Asn-Tyr

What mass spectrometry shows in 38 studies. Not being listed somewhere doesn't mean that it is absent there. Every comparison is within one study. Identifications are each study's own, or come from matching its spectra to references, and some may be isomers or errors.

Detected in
* feces (Mus musculus) | 6 studies
* cecal contents (Mus musculus) | 4 studies
* feces (Homo sapiens) | 2 studies
* intestinal contents (Acrossocheilus fasciatus) | 1 study
* hindgut (Apis mellifera) | 1 study
* whole plant (Arabidopsis thaliana) | 1 study
* fruiting body (Auricularia heimuer) | 1 study
* rumen fluid (Capra hircus) | 1 study
* antler tip mesenchyme (Cervus nippon) | 1 study
* intestine (Eleutheronema tetradactylum) | 1 study
* cecal contents (Gallus gallus) | 1 study
* cecum (Gallus gallus) | 1 study
* jejunal contents (Gallus gallus) | 1 study
* leaf (Glycine max) | 1 study
* seed (Glycine max) | 1 study
* stem (Glycine max) | 1 study
* HCT116 cells (Homo sapiens) | 1 study
* diabetic foot ulcer (Homo sapiens with Staphylococcus aureus) | 1 study
* saliva (Homo sapiens) | 1 study
* AGS cells (Homo sapiens) | 1 study
* intestinal contents (Micropterus salmoides) | 1 study
* colon (Mus musculus) | 1 study
* feces (Mus musculus with Saccharomyces boulardii) | 1 study
* intestine (Mus musculus) | 1 study
* subcutaneous adipose tissue (Mus musculus) | 1 study
* gut contents (Mus musculus) | 1 study
* colon contents (Mus musculus) | 1 study
* cecal contents (Rattus norvegicus) | 1 study
* feces (Rattus norvegicus) | 1 study
* anther (Triticum aestivum with Fusarium graminearum) | 1 study

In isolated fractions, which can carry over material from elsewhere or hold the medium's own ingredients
* cell suspension culture, soluble fraction (Arabidopsis thaliana) | 1 study
* cultured cells, culture medium (Enterococcus faecium) | 1 study
* cultured cells, culture medium (Lacticaseibacillus rhamnosus) | 1 study

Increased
* Fusarium graminearum co-culture 24 h vs 0 h, in anthers of Triticum aestivum plants at flowering: 5.3x (n=3)
* high-protein low-oil substitution line vs Suinong14, in roots of Glycine max plants at 85 days: 4.3x (n=6)
* high-protein low-oil substitution line vs Suinong14, in seeds of Glycine max at late maturity (100 days): 1.8x (n=6)

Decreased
* high-fat diet vs control diet, in intestinal contents of largemouth bass (Micropterus salmoides): 1.7x (n=6)